TG 54:4

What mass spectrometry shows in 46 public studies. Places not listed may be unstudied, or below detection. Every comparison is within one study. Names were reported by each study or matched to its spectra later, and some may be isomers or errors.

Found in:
• blood plasma (Homo sapiens) [6 studies]
• blood serum (Homo sapiens) [3 studies]
• liver (Mus musculus) [3 studies]
• blood plasma (Mus musculus) [2 studies]
• whole body (Anopheles coluzzii with Plasmodium falciparum) [1 study]
• young adult (Caenorhabditis elegans) [1 study]
• cultured cells (Chaetoceros tenuissimus) [1 study]
• seed (Chenopodium album) [1 study]
• seed (Chenopodium formosanum) [1 study]
• seed (Chenopodium quinoa) [1 study]
• blood plasma (Gadus morhua) [1 study]
• blood (Homo sapiens) [1 study]
• Huh7 cells (Homo sapiens) [1 study]
• aortic valve (Homo sapiens) [1 study]
• HEK293T cells (Homo sapiens) [1 study]
• skeletal muscle (Homo sapiens) [1 study]
• heart left ventricle (Homo sapiens) [1 study]
• neuroblastoma PDX-derived organoid cells (Homo sapiens) [1 study]
• urine (Homo sapiens) [1 study]
• breast milk (Homo sapiens) [1 study]
• SH-SY5Y cells (Homo sapiens) [1 study]
• colorectal cancer organoids (Homo sapiens) [1 study]
• esophageal squamous cell carcinoma cells (Homo sapiens) [1 study]
• OVCAR-8 cells (Homo sapiens) [1 study]
• monocyte-derived macrophages (Homo sapiens with Mycobacterium tuberculosis) [1 study]
• gastrocnemius muscle (Mus musculus) [1 study]
• C2C12 cells (Mus musculus) [1 study]
• heart (Mus musculus) [1 study]
• inner ear (Mus musculus) [1 study]
• brown adipose tissue (Mus musculus) [1 study]
• bone marrow-derived megakaryocytes (Mus musculus) [1 study]
• cerebral cortex (Mus musculus) [1 study]
• alveolar macrophages (Mus musculus) [1 study]
• left ventricle (Papio anubis) [1 study]
• liver (Rattus norvegicus) [1 study]
• leaf (Solanum lycopersicum) [1 study]
• fruit pericarp (Solanum lycopersicum) [1 study]
• ocean water column (microbial community) [1 study]

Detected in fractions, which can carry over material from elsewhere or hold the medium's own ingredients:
• liver, microsomes (Gadus morhua) [1 study]
• Huh7 cells, Golgi apparatus (Homo sapiens) [1 study]
• blood plasma, very-low-density lipoproteins (Homo sapiens) [1 study]
• brain, synaptic junctions (Mus musculus) [1 study]
• brain, crude synaptosomal fraction (Rattus norvegicus) [1 study]
• brain, synaptosomes (Rattus norvegicus) [1 study]
• brain, synaptic junctions (Rattus norvegicus) [1 study]

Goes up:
• high-fat diet vs chow, ob/ob, in blood plasma of male C57BL/6J background mice: 2.1x (n=7)
• day 7 vs day 1 of megakaryocyte differentiation, in megakaryocytes differentiated in culture with thrombopoietin from bone marrow cells of C57BL/6J mice: 4.7x (n=3)
• day 7 thrombopoietin culture vs freshly isolated day 0, in megakaryocytes from bone marrow of C57BL/6J mice: 7x (n=3)
• 200 mM NaCl (24 h) vs no NaCl, wild type, in whole 11-day-old Arabidopsis thaliana seedlings grown on agar plates: 2.9x (n=5)
• ahp2,3,5 triple mutant vs wild type, without NaCl, in whole 11-day-old Arabidopsis thaliana seedlings grown on agar plates: 2.4x (n=5)

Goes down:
• brown adipocyte-like differentiation (96 h) vs undifferentiated, wild type, in mouse C2C12 cells: 1.9x (n=3)
• A769662 (8 h) vs DMSO, in SV40 large T-immortalized mouse embryonic fibroblasts: 3.3x (n=3)
• A769662 plus erastin vs erastin alone (8 h), in SV40 large T-immortalized mouse embryonic fibroblasts: 2.4x (n=3)
• TOFA (8 h) vs DMSO, in SV40 large T-immortalized mouse embryonic fibroblasts: 2.2x (n=3)
• TOFA plus erastin vs erastin alone (8 h), in SV40 large T-immortalized mouse embryonic fibroblasts: 2.8x (n=3)
• OPC-163493 2 mg/kg/day (2 weeks) vs vehicle, both on a high-fat diet, in liver of high-fat-diet-fed Sprague Dawley rats: 2.3x (n=18)
• OPC-163493 4 mg/kg/day (2 weeks) vs vehicle, both on a high-fat diet, in liver of high-fat-diet-fed Sprague Dawley rats: 2.2x (n=18)